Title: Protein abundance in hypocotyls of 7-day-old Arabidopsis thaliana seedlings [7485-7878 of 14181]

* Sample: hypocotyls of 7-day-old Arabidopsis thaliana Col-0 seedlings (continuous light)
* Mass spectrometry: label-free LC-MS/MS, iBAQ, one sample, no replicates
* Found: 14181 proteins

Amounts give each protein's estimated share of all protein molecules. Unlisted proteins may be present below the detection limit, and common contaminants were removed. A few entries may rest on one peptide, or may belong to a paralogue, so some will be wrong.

At2g25520 (Probable sugar phosphate/phosphate translocator At2g25520): 5.1 ppm; At4g38760 (Uncharacterized protein AT4g38760): 5.1 ppm; At3g58760 (Integrin-linked protein kinase family): 5.1 ppm; SRF3 (Protein STRUBBELIG-RECEPTOR FAMILY 3): 5.1 ppm; At5g01950 (non-specific serine/threonine protein kinase): 5.1 ppm; At1g67250 ((thale cress) hypothetical protein): 5.1 ppm; At1g50020 (F2J10.10 protein): 5.1 ppm; At2g34200 (Uncharacterized protein At2g34200): 5.1 ppm; CAMTA4 (Calmodulin-binding transcription activator 4): 5.1 ppm; KU70 (ATP-dependent DNA helicase 2 subunit KU70): 5.1 ppm; BHLH3 (Transcription factor bHLH3): 5 ppm; At5g12260 (Uncharacterized protein): 5 ppm; At5g41940 (Rab-GAP TBC domain-containing protein): 5 ppm; At4g12980 (Cytochrome b561 and DOMON domain-containing protein At4g12980): 5 ppm; PPRD2 (Polyprenal reductase 2): 5 ppm.
JAC1 (J domain-containing protein required for chloroplast accumulation response 1): 5 ppm; SRP9 (Signal recognition particle 9 kDa protein): 5 ppm; At4g16233 (GDSL-like lipase/acylhydrolase superfamily protein): 5 ppm; SIK1 (Serine/threonine-protein kinase 1): 5 ppm; At3g07790 ((thale cress) hypothetical protein): 5 ppm; AHK4 (Histidine kinase 4): 5 ppm; At4g22320 (Golgin family A protein): 5 ppm; AHK3 (Histidine kinase 3): 5 ppm; At5g01200 ((thale cress) hypothetical protein): 5 ppm; At5g67610 (Transmembrane protein (DUF2215)): 5 ppm; At4g26370 (Antitermination NusB domain-containing protein): 5 ppm; At3g25840 (Protein kinase like protein): 5 ppm; At2g15900 (Sorting nexin-13): 5 ppm; At5g14440 (Surfeit locus protein 2 (SURF2)): 5 ppm; TTM3 (Triphosphate tunnel metalloenzyme 3): 5 ppm.
VTE5 (Phytol kinase 1, chloroplastic): 5 ppm; SDH2-3 (Succinate dehydrogenase [ubiquinone] iron-sulfur subunit 3, mitochondrial): 5 ppm; AOX1A (Ubiquinol oxidase 1a, mitochondrial): 5 ppm; ESP3 (Pre-mRNA-splicing factor ATP-dependent RNA helicase DEAH1): 5 ppm; PME21 (Probable pectinesterase/pectinesterase inhibitor 21): 5 ppm; AT3G57220: 5 ppm; HSCB (Iron-sulfur cluster co-chaperone protein HscB homolog): 5 ppm; PSD (Exportin-T): 5 ppm; TBL45 (Protein trichome birefringence-like 45): 5 ppm; AT3G42850: 5 ppm; CAT8 (Cationic amino acid transporter 8, vacuolar): 5 ppm; At5g16930 (AAA+ ATPase domain-containing protein): 5 ppm; FTSHI3 (Probable inactive ATP-dependent zinc metalloprotease FTSHI 3, chloroplastic): 5 ppm; At4g31115 (DUF1997 family protein, putative (DUF1997)): 5 ppm; B1L (Protein BYPASS1-LIKE): 5 ppm.
CDC48D (Cell division control protein 48 homolog D): 5 ppm; UPL6 (E3 ubiquitin-protein ligase UPL6): 5 ppm; At2g39170 ((thale cress) hypothetical protein): 5 ppm; WDS (WD repeat-containing protein WDS homolog): 5 ppm; D6PK (Serine/threonine-protein kinase D6PK): 5 ppm; AT5G63060: 5 ppm; At5g02570 (Histone H2B.9): 5 ppm; PSY1 (Phytoene synthase 1, chloroplastic): 5 ppm; At5g46230 (Uncharacterized protein At5g46230): 5 ppm; LECRK55 (L-type lectin-domain containing receptor kinase V.5): 5 ppm; PME24 (Putative pectinesterase/pectinesterase inhibitor 24): 5 ppm; At5g11970 (ABC family ABC transporter, putative (DUF3511)): 5 ppm; CDKD-2 (Cyclin-dependent kinase D-2): 5 ppm; At3g54570 ((thale cress) hypothetical protein): 5 ppm; PCMP-H28 (Pentatricopeptide repeat-containing protein At4g21065): 5 ppm.
ALA2 (Phospholipid-transporting ATPase 2): 5 ppm; At3g50280 (Uncharacterized acetyltransferase At3g50280): 5 ppm; PMEI12 (Pectinesterase inhibitor 12): 5 ppm; SUVR5 (Histone-lysine N-methyltransferase SUVR5): 5 ppm; RH57 (DEAD-box ATP-dependent RNA helicase 57): 5 ppm; IJ (Protein Iojap, chloroplastic): 5 ppm; BZIP68 (bZIP transcription factor 68): 5 ppm; At3g45630 (Uncharacterized protein): 5 ppm; At1g27595 (Symplekin): 5 ppm; At1g02890 (AAA+ ATPase domain-containing protein): 5 ppm; TIM17-3 (Mitochondrial import inner membrane translocase subunit TIM17-3): 5 ppm; At2g44510 (Protein BCCIP homolog): 5 ppm; At3g09210 ((thale cress) hypothetical protein): 4.9 ppm; At2g25910 (3'-5' exonuclease domain-containing protein / K homology domain-containing protein / KH domain-containing protein): 4.9 ppm; NPQ6: 4.9 ppm.
At3g09890 ((thale cress) hypothetical protein): 4.9 ppm; CPL3 (RNA polymerase II C-terminal domain phosphatase-like 3): 4.9 ppm; BRCC36B: 4.9 ppm; At1g54920 (Uncharacterized protein At1g54920): 4.9 ppm; TOUSLED (Serine/threonine-protein kinase TOUSLED): 4.9 ppm; CXE16 (Probable carboxylesterase 16): 4.9 ppm; BAM8 (Beta-amylase 8): 4.9 ppm; SPD1 (Protein SEEDLING PLASTID DEVELOPMENT 1): 4.9 ppm; GIP1L (GBF-interacting protein 1-like): 4.9 ppm; FRS8 (Protein FAR1-RELATED SEQUENCE 8): 4.9 ppm; XYN1 (Endo-1,4-beta-xylanase 1): 4.9 ppm; PRP1 (Proline-rich protein 1): 4.9 ppm; At4g35560 (Uncharacterized protein At4g35560): 4.9 ppm; emb1273: 4.9 ppm; At3g04490 (Exportin-4): 4.9 ppm.
At1g51580 ((thale cress) hypothetical protein): 4.9 ppm; At3g60670 ((thale cress) hypothetical protein): 4.9 ppm; At1g44960 (SNARE associated Golgi protein family): 4.9 ppm; ATTI3 (Defensin-like protein 194): 4.9 ppm; RPA1A (Replication protein A 70 kDa DNA-binding subunit A): 4.9 ppm; ARP5 (Actin-related protein 5): 4.9 ppm; At5g13720 (Uncharacterized protein At5g13720): 4.9 ppm; AT1G61980: 4.9 ppm; MAA3 (Probable helicase MAGATAMA 3): 4.9 ppm; TET2 (Tetraspanin-2): 4.9 ppm; CAR8 (Protein C2-DOMAIN ABA-RELATED 8): 4.9 ppm; At5g05360 (At5g05360): 4.9 ppm; PER11 (Peroxidase 11): 4.9 ppm; CML24 (Calcium-binding protein CML24): 4.9 ppm; ACD22.3 (Alpha-crystallin domain-containing protein 22.3): 4.9 ppm.
PGPP1 (Phosphatidylglycerophosphate phosphatase 1, chloroplastic/mitochondrial): 4.9 ppm; At2g17540 (At2g17540): 4.9 ppm; At2g15320 (Leucine-rich repeat (LRR) family protein): 4.9 ppm; At3g03090 (D-xylose-proton symporter-like 1): 4.9 ppm; AIPP3 (ASI1-immunoprecipitated protein 3): 4.9 ppm; At3g51320 (Pentatricopeptide repeat-containing protein At3g51320): 4.9 ppm; NPF5.16 (Protein NRT1/ PTR FAMILY 5.16): 4.9 ppm; At2g04865 (Protein MAIN-LIKE 2): 4.9 ppm; At1g72090 (Threonylcarbamoyladenosine tRNA methylthiotransferase): 4.9 ppm; SLAH2 (S-type anion channel SLAH2): 4.9 ppm; NUDT11 (Nudix hydrolase 11): 4.9 ppm; CYSTM12 (Protein CYSTEINE-RICH TRANSMEMBRANE MODULE 12): 4.9 ppm; YY1 (Zinc finger transcription factor YY1): 4.9 ppm; AT1G65190: 4.9 ppm; At2g48020 (Sugar transporter ERD6-like 7): 4.9 ppm.
At3g03160 (Endoplasmic reticulum transmembrane protein): 4.9 ppm; At5g10290 (Probable LRR receptor-like serine/threonine-protein kinase At5g10290): 4.8 ppm; RH10 (DEAD-box ATP-dependent RNA helicase 10): 4.8 ppm; At5g56530 (Neprosin PEP catalytic domain-containing protein): 4.8 ppm; BLH1 (BEL1-like homeodomain protein 1): 4.8 ppm; KCS1 (3-ketoacyl-CoA synthase 1): 4.8 ppm; KIN7C (Kinesin-like protein KIN-7C, mitochondrial): 4.8 ppm; At1g11940 (Core-2/I-branching beta-1,6-N-acetylglucosaminyltransferase family protein): 4.8 ppm; At4g11160 (Translation initiation factor IF-2, mitochondrial): 4.8 ppm; At4g37300 ((thale cress) hypothetical protein): 4.8 ppm; AT1G67580: 4.8 ppm; At3g61180 (RING-type E3 ubiquitin transferase): 4.8 ppm; AAP1 (Amino acid permease 1): 4.8 ppm; At1g15810 (Small ribosomal subunit protein uS15c): 4.8 ppm; At3g21300 (Uncharacterized protein At3g21300): 4.8 ppm.
BHLH81 (Transcription factor bHLH81): 4.8 ppm; CRK17 (Cysteine-rich receptor-like protein kinase 17): 4.8 ppm; FIP2 (FH protein interacting protein FIP2): 4.8 ppm; SIS8 (Probable serine/threonine-protein kinase SIS8): 4.8 ppm; At5g12980 (Uncharacterized protein At5g12980): 4.8 ppm; ARF6 (Auxin response factor 6): 4.8 ppm; FH7 (Formin-like protein 7): 4.8 ppm; TIC (Protein TIME FOR COFFEE): 4.8 ppm; VP22-1 (Vacuolar protein sorting-associated protein 22 homolog 1): 4.8 ppm; VIP4 (Protein LEO1 homolog): 4.8 ppm; APC6 (Anaphase-promoting complex subunit 6): 4.8 ppm; AHL21 (AT-hook motif nuclear-localized protein 21): 4.8 ppm; HEN1 (Small RNA 2'-O-methyltransferase): 4.8 ppm; SCO2 (Protein disulfide-isomerase SCO2): 4.8 ppm; At5g05160 (Probable leucine-rich repeat receptor-like protein kinase At5g05160): 4.8 ppm.
PIMT2 (Protein-L-isoaspartate O-methyltransferase 2): 4.8 ppm; EXLA3 (Expansin-like A3): 4.8 ppm; CER16 (Protein ECERIFERUM 16): 4.8 ppm; EX1 (Protein EXECUTER 1, chloroplastic): 4.8 ppm; At1g73940 ((thale cress) hypothetical protein): 4.8 ppm; NUDT9 (Nudix hydrolase 9): 4.8 ppm; SWI3B (SWI/SNF complex subunit SWI3B): 4.8 ppm; At4g36190 (At4g36190): 4.8 ppm; SQS2 (Inactive squalene synthase 2): 4.8 ppm; ICR1 (Interactor of constitutive active ROPs 1): 4.8 ppm; At2g19490 (DNA repair protein recA homolog 3, mitochondrial): 4.8 ppm; At5g08320 (At5g08320): 4.8 ppm; CDKB2-1 (Cyclin-dependent kinase B2-1): 4.8 ppm; At1g23950 (UPF0725 protein At1g23950): 4.8 ppm; UGT71C1 (Flavonol 3-O-glucosyltransferase UGT71C1): 4.8 ppm.
RPP5 (Disease resistance protein RPP5): 4.8 ppm; AT5G47950: 4.8 ppm; TMN10 (Transmembrane 9 superfamily member 10): 4.8 ppm; PDLP5 (Plasmodesmata-located protein 5): 4.8 ppm; At4g26220 (Probable caffeoyl-CoA O-methyltransferase At4g26220): 4.8 ppm; At1g06060 (LisH and RanBPM domains containing protein): 4.8 ppm; At2g24250 (F-box/kelch-repeat protein At2g24250): 4.8 ppm; KINUB (Kinesin-like protein KIN-UB): 4.8 ppm; SUB (Protein STRUBBELIG): 4.7 ppm; At3g23530 (AT3g23510/MEE5_5): 4.7 ppm; CID8 (Polyadenylate-binding protein-interacting protein 8): 4.7 ppm; RUS2 (Protein root UVB sensitive 2, chloroplastic): 4.7 ppm; At5g52960 ((thale cress) hypothetical protein): 4.7 ppm; At4g30620 (Nucleoid-associated protein At4g30620, chloroplastic): 4.7 ppm; CDS2 (Phosphatidate cytidylyltransferase 2): 4.7 ppm.
At1g13190 (F3F19.21 protein): 4.7 ppm; FLXL4 (Protein FLX-like 4): 4.7 ppm; At1g15230 (Uncharacterized protein): 4.7 ppm; FPF1 (Flowering-promoting factor 1): 4.7 ppm; UBP9 (Ubiquitin carboxyl-terminal hydrolase 9): 4.7 ppm; SBH1 (Sphinganine C4-monooxygenase 1): 4.7 ppm; PABN3 (Polyadenylate-binding protein 3): 4.7 ppm; VPS15 (Serine/threonine-protein kinase VPS15): 4.7 ppm; At3g56720 (Pre-mRNA-splicing factor): 4.7 ppm; INDH (Iron-sulfur protein required for NADH dehydrogenase, mitochondrial): 4.7 ppm; PRA1F1 (PRA1 family protein F1): 4.7 ppm; At5g22100 (Probable RNA 3'-terminal phosphate cyclase-like protein): 4.7 ppm; At2g04500 (Cysteine/Histidine-rich C1 domain family protein): 4.7 ppm; PER53 (Peroxidase 53): 4.7 ppm; MED14 (Mediator of RNA polymerase II transcription subunit 14): 4.7 ppm.
At2g20020 (CRS2-associated factor 1, chloroplastic): 4.7 ppm; At1g12930 (Exportin-1/Importin-beta-like domain-containing protein): 4.7 ppm; At1g09520 ((thale cress) hypothetical protein): 4.7 ppm; PHYL1.1 (Phytolongin Phyl1.1): 4.7 ppm; MKK3 (Mitogen-activated protein kinase kinase 3): 4.7 ppm; At1g50140 (P-loop containing nucleoside triphosphate hydrolases superfamily protein): 4.7 ppm; AT5G11480: 4.7 ppm; SEC5B (Exocyst complex component SEC5B): 4.7 ppm; BET11 (Bet1-like SNARE 1-1): 4.7 ppm; RGLG5 (E3 ubiquitin-protein ligase RGLG5): 4.7 ppm; URGT2 (UDP-rhamnose/UDP-galactose transporter 2): 4.7 ppm; ATG4A (Cysteine protease ATG4a): 4.7 ppm; At1g07020 (Uncharacterized protein At1g07020): 4.7 ppm; AT5G48240: 4.7 ppm; LAX1 (Auxin transporter-like protein 1): 4.7 ppm.
AT1G72040: 4.7 ppm; At1g65000 (At1g65000): 4.7 ppm; At1g67050 (Uncharacterized protein): 4.7 ppm; At3g12590 (Uncharacterized protein): 4.7 ppm; At2g18940 (Pentatricopeptide repeat-containing protein At2g18940, chloroplastic): 4.7 ppm; At1g12760 (E3 ubiquitin-protein ligase At1g12760): 4.7 ppm; At1g06510 (Uncharacterized protein): 4.7 ppm; AT5G63040: 4.7 ppm; ABCI17 (ABC transporter I family member 17): 4.7 ppm; LCB2b (Long chain base biosynthesis protein 2b): 4.6 ppm; AMT1-2 (Ammonium transporter 1 member 2): 4.6 ppm; OBE2 (Protein OBERON 2): 4.6 ppm; DCP5-L (Decapping 5-like protein): 4.6 ppm; At1g28600 (GDSL esterase/lipase At1g28600): 4.6 ppm; At2g44370 (At2g44370): 4.6 ppm.
At1g31020 (Thioredoxin O2, mitochondrial): 4.6 ppm; At1g14270 (CAAX amino terminal protease family protein): 4.6 ppm; MLO8 (MLO-like protein 8): 4.6 ppm; ENGASE2 (Cytosolic endo-beta-N-acetylglucosaminidase 2): 4.6 ppm; At1g11330 (G-type lectin S-receptor-like serine/threonine-protein kinase At1g11330): 4.6 ppm; BSH (Chromatin structure-remodeling complex protein BSH): 4.6 ppm; MLN51 (Protein MLN51 homolog): 4.6 ppm; At4g08330 (Uncharacterized protein At4g08330, chloroplastic): 4.6 ppm; At2g41945 ((thale cress) hypothetical protein): 4.6 ppm; At5g59140 (Elongin-C): 4.6 ppm; At3g59390 (SREBP regulating gene protein): 4.6 ppm; SYP122 (Syntaxin-122): 4.6 ppm; ADF1 (Actin-depolymerizing factor 1): 4.6 ppm; CSTF64 (Cleavage stimulating factor 64): 4.6 ppm; PDF2 (Homeobox-leucine zipper protein PROTODERMAL FACTOR 2): 4.6 ppm.
SLT1: 4.6 ppm; At4g13220 (AT4G13220 protein): 4.6 ppm; FRO3 (Ferric reduction oxidase 3, mitochondrial): 4.6 ppm; At2g16760 (Calcium-dependent phosphotriesterase superfamily protein): 4.6 ppm; At4g02405 (S-adenosyl-L-methionine-dependent methyltransferases superfamily protein): 4.6 ppm; At2g21860 (At2g21860/F7D8.18): 4.6 ppm; SCAB1 (Stomatal closure-related actin-binding protein 1): 4.6 ppm; TT9 (Protein TRANSPARENT TESTA 9): 4.6 ppm; FTCD-L (Formiminotransferase cyclodeaminase-like protein): 4.6 ppm; RH16 (DEAD-box ATP-dependent RNA helicase 16): 4.6 ppm; At2g14045 (At2g14045): 4.6 ppm; PUB3 (U-box domain-containing protein 3): 4.6 ppm; AT2G30160: 4.6 ppm; PBL17 (Probable serine/threonine-protein kinase PBL17): 4.6 ppm; ABIL1 (Protein ABIL1): 4.6 ppm.
At5g43910 (PfkB-like carbohydrate kinase family protein): 4.6 ppm; At1g63210 (Transcription elongation factor SPT6-like): 4.6 ppm; At1g66510 (AAR2 protein family): 4.6 ppm; At5g04550 ((thale cress) hypothetical protein): 4.6 ppm; AGO5 (Protein argonaute 5): 4.6 ppm; UBC32 (Ubiquitin-conjugating enzyme E2 32): 4.6 ppm; ALG12 (Dol-P-Man:Man(7)GlcNAc(2)-PP-Dol alpha-1,6-mannosyltransferase): 4.6 ppm; At3g19630 (Radical SAM superfamily protein): 4.6 ppm; RH18 (DEAD-box ATP-dependent RNA helicase 18): 4.6 ppm; EER5 (Enhanced ethylene response protein 5): 4.6 ppm; ANTR4 (Probable anion transporter 4, chloroplastic): 4.5 ppm; At5g58730 (Inositol 3-kinase): 4.5 ppm; UGT76E11 (UDP-glycosyltransferase 76E11): 4.5 ppm; At3g02910 (Putative gamma-glutamylcyclotransferase At3g02910): 4.5 ppm; PXC2 (Leucine-rich repeat receptor-like protein kinase PXC2): 4.5 ppm.
GC2 (Golgin candidate 2): 4.5 ppm; TPS10 (Probable alpha,alpha-trehalose-phosphate synthase [UDP-forming] 10): 4.5 ppm; AT4G15960: 4.5 ppm; HMGB10 (High mobility group B protein 10): 4.5 ppm; DET2 (Steroid 5-alpha-reductase DET2): 4.5 ppm; At3g01210 (RRM domain-containing protein): 4.5 ppm; GC4 (Golgin candidate 4): 4.5 ppm; At1g70180 (Sterile alpha motif (SAM) domain-containing protein): 4.5 ppm; At2g34357 (ARM repeat superfamily protein): 4.5 ppm; At3g01810 (Uncharacterized protein At3g01810): 4.5 ppm; PIN4 (Auxin efflux carrier component 4): 4.5 ppm; At1g80530 (Major facilitator superfamily protein): 4.5 ppm; PGR3 (Pentatricopeptide repeat-containing protein At4g31850, chloroplastic): 4.5 ppm; sks10: 4.5 ppm; At4g25300 (SRG1-like protein): 4.5 ppm.
At4g26450 (Uncharacterized protein At4g26450): 4.5 ppm; PAT23 (Probable protein S-acyltransferase 23): 4.5 ppm; CTR1 (Serine/threonine-protein kinase CTR1): 4.5 ppm; At1g19000 ((thale cress) hypothetical protein): 4.5 ppm; At2g27500 (Glucan endo-1,3-beta-glucosidase 14): 4.5 ppm; At1g08580 ((thale cress) hypothetical protein): 4.5 ppm; MSL6 (Mechanosensitive ion channel protein 6): 4.5 ppm; SPX2 (SPX domain-containing protein 2): 4.5 ppm; At1g64840 (F-box/kelch-repeat protein At1g64840): 4.5 ppm; TRE1 (Trehalase): 4.5 ppm; At1g06790 (DNA-directed RNA polymerase subunit): 4.5 ppm; At5g30490 ((thale cress) hypothetical protein): 4.5 ppm; NPGR2 (Protein NPGR2): 4.5 ppm; POLD2 (DNA polymerase delta small subunit): 4.5 ppm; SCPL10 (Serine carboxypeptidase-like 10): 4.5 ppm.
At1g01840 ((thale cress) hypothetical protein): 4.5 ppm; AT1G07705: 4.5 ppm; SDN1 (Small RNA degrading nuclease 1): 4.5 ppm; UDP-GALT1 (UDP-galactose transporter 1): 4.5 ppm; RPL12A (Large ribosomal subunit protein uL11z): 4.5 ppm; EGC2 (EG45-like domain containing protein 2): 4.5 ppm; SCY2 (Preprotein translocase subunit SCY2, chloroplastic): 4.5 ppm; At1g48650 (DExH-box ATP-dependent RNA helicase DExH3): 4.5 ppm; DGK1 (Diacylglycerol kinase 1): 4.5 ppm; TOPP4 (Serine/threonine-protein phosphatase PP1 isozyme 4): 4.4 ppm; SNL3 (Paired amphipathic helix protein Sin3-like 3): 4.4 ppm; At4g15640 (Adenylyl cyclase): 4.4 ppm; At4g23490 (AT4G23490 protein): 4.4 ppm; SD25 (G-type lectin S-receptor-like serine/threonine-protein kinase SD2-5): 4.4 ppm; COL10 (Zinc finger protein CONSTANS-LIKE 10): 4.4 ppm.
At3g46540 (ENTH/VHS family protein): 4.4 ppm; At5g59500 (Uncharacterized protein At5g59500): 4.4 ppm; THAL (Protein THALLO): 4.4 ppm; At1g71250 (GDSL esterase/lipase At1g71250): 4.4 ppm; VPS37-1 (Vacuolar protein-sorting-associated protein 37 homolog 1): 4.4 ppm; At3g56210 (ARM repeat superfamily protein): 4.4 ppm; LSH9 (Protein LIGHT-DEPENDENT SHORT HYPOCOTYLS 9): 4.4 ppm; MUR3 (Xyloglucan galactosyltransferase MUR3): 4.4 ppm; At3g45400 (Exostosin GT47 domain-containing protein): 4.4 ppm; At5g64730 (WD repeat domain-containing protein 83): 4.4 ppm; At1g68185 (Ubiquitin-like superfamily protein): 4.4 ppm; gpmA1 (2,3-bisphosphoglycerate-dependent phosphoglycerate mutase 1): 4.4 ppm; At2g03200 (Putative chloroplast nucleoid DNA binding protein): 4.4 ppm; SUMM2 (Disease resistance protein SUMM2): 4.4 ppm; TK1B (Thymidine kinase b): 4.4 ppm.
ELF4 (Protein EARLY FLOWERING 4): 4.4 ppm; AT3G14900: 4.4 ppm; POLA (DNA polymerase alpha catalytic subunit): 4.4 ppm; SCPL12 (Serine carboxypeptidase-like 12): 4.4 ppm; At5g14285 (TLC domain-containing protein At5g14285): 4.4 ppm; TFIIB2 (Transcription initiation factor IIB-2): 4.4 ppm; At5g25590 (Uncharacterized protein): 4.4 ppm; XPB2 (General transcription and DNA repair factor IIH helicase/translocase subunit XPB2): 4.4 ppm; CAN1 (Staphylococcal-like nuclease CAN1): 4.4 ppm; At3g49725 (GTP-binding protein At3g49725, chloroplastic): 4.4 ppm; RALFL32 (Protein RALF-like 32): 4.4 ppm; At1g07840 (AT1G07840 protein): 4.4 ppm; GNT2 (Alpha-1,6-mannosyl-glycoprotein 2-beta-N-acetylglucosaminyltransferase): 4.4 ppm; CCR4-3 (Carbon catabolite repressor protein 4 homolog 3): 4.4 ppm; JMJ24 (E3 ubiquitin-protein ligase JMJ24): 4.4 ppm.
NFYB3 (Nuclear transcription factor Y subunit B-3): 4.4 ppm; BRL2 (Serine/threonine-protein kinase BRI1-like 2): 4.4 ppm; SSL6 (Protein STRICTOSIDINE SYNTHASE-LIKE 6): 4.4 ppm; SARD4 (Protein SAR DEFICIENT 4): 4.4 ppm; ULP2B (Probable ubiquitin-like-specific protease 2B): 4.4 ppm; At5g35995 (F-box/LRR-repeat protein At5g35995): 4.4 ppm; SYP42 (Syntaxin-42): 4.4 ppm; At2g21480 (Probable receptor-like protein kinase At2g21480): 4.4 ppm; AT1G51850: 4.4 ppm; TBL18 (Protein trichome birefringence-like 18): 4.4 ppm; ASK8 (Shaggy-related protein kinase theta): 4.4 ppm; NRPD2 (DNA-directed RNA polymerases IV and V subunit 2): 4.4 ppm; At1g29120 (DUF676 domain-containing protein): 4.4 ppm; At5g23340 ((thale cress) hypothetical protein): 4.4 ppm; ZFWD1 (Zinc finger CCCH domain-containing protein 48): 4.4 ppm.
At5g03820 (GDSL esterase/lipase At5g03820): 4.4 ppm; ALA7 (Probable phospholipid-transporting ATPase 7): 4.4 ppm; SOG1 (SUPPRESSOR OF GAMMA RESPONSE 1): 4.4 ppm; At1g27435 (Uncharacterized protein): 4.4 ppm; At2g20960 (PEARLI 4 protein): 4.4 ppm; PDS5D (Sister chromatid cohesion protein PDS5 homolog D): 4.4 ppm; TSC10A (3-dehydrosphinganine reductase TSC10A): 4.4 ppm; At3g48470 (Uncharacterized protein): 4.3 ppm; At2g43320 ((thale cress) hypothetical protein): 4.3 ppm; At1g30240 (Uncharacterized protein At1g30240): 4.3 ppm; At3g12180 (Protein cornichon homolog 1): 4.3 ppm; At4g14385 (Chromatin modification-related protein MEAF6): 4.3 ppm; KIN7D (Kinesin-like protein KIN-7D, mitochondrial): 4.3 ppm; ORP1C (Oxysterol-binding protein-related protein 1C): 4.3 ppm; NOC3 (Nucleolar complex-associated protein 3): 4.3 ppm.
HHP3 (Heptahelical transmembrane protein 3): 4.3 ppm; At3g44820 (BTB/POZ domain-containing protein At3g44820): 4.3 ppm; DDA1 (DET1- and DDB1-associated protein 1): 4.3 ppm; CCR4-6 (Carbon catabolite repressor protein 4 homolog 6): 4.3 ppm; At3g21390 (Mitochondrial thiamine diphosphate carrier 1): 4.3 ppm; emb1974: 4.3 ppm; AT5G43310: 4.3 ppm; At1g22750 (Transmembrane protein): 4.3 ppm; At5g08270 (C5orf35): 4.3 ppm; At1g11240 (Ribosomal RNA-processing protein 17): 4.3 ppm; At3g53980 ((thale cress) hypothetical protein): 4.3 ppm; CST (Probable serine/threonine-protein kinase CST): 4.3 ppm; MNS5 (Alpha-mannosidase I MNS5): 4.3 ppm; DPBF3 (ABSCISIC ACID-INSENSITIVE 5-like protein 2): 4.3 ppm; At1g48570 (RanBP2-type domain-containing protein): 4.3 ppm.
ENP1 (Bystin): 4.3 ppm; At4g02725 (At4g02725): 4.3 ppm; At5g58020 ((thale cress) hypothetical protein): 4.3 ppm; At3g26580 ((thale cress) hypothetical protein): 4.3 ppm.